Sinapoyl hexoside

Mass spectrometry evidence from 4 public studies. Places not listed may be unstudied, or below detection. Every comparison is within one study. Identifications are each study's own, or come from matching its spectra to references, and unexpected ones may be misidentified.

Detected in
• leaf (Arabidopsis thaliana) — 1 study
• leaf (Arabidopsis thaliana with Pseudomonas syringae) — 1 study
• leaf (Chimonobambusa quadrangularis) — 1 study
• fruit pith (Citrus reticulata) — 1 study
• fermented vegetable (microbial community with Brassica napus with Allium chrysanthum) — 1 study

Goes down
• fermentation day 5 vs day 0 — Huang Suan fermented vegetable made from young rapeseed pods and Allium chrysanthum — 1.7x (n=3)
• fermentation day 15 vs day 0 — Huang Suan fermented vegetable made from young rapeseed pods and Allium chrysanthum — 1.6x (n=3)
• P. syringae infection 12 h vs 0 h, Col-0 — rosette leaves of four-week-old Arabidopsis thaliana plants — 2.2x (n=6)